== Caffeic acid sulfate ==

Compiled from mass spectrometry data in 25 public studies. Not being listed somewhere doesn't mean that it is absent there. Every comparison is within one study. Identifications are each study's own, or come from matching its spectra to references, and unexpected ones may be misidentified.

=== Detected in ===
  blood plasma (Homo sapiens): 9 studies
  blood serum (Mus musculus): 7 studies
  blood serum (Homo sapiens): 5 studies
  urine (Homo sapiens): 3 studies
  lung (Mus musculus): 1 study
  blood plasma (Mus musculus): 1 study
  fetal serum (Mus musculus): 1 study
  blood serum (Rattus norvegicus): 1 study

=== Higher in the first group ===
  transplant recipients at acute GvHD onset vs healthy sibling donors [EDTA blood plasma of adults]: 1.8-fold (n=12)
  Charles River (hyperparasitemia-susceptible) vs Jackson (resistant) vendor mice [blood serum of 7-week-old female C57BL/6 mice]: 1.8-fold (n=6)

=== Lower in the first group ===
  high-fat diet vs standard diet, wild type [blood serum of adult male C57BL/6J mice]: 5.3-fold (n=4)
  high-fat diet vs standard diet, NQO1 transgenic [blood serum of adult male C57BL/6J mice]: 3.9-fold (n=5)
  ultra-processed diet vs unprocessed diet (2 weeks each, crossover) [urine (spot and 24-h) of adults in an inpatient feeding trial]: 2-fold (n=20)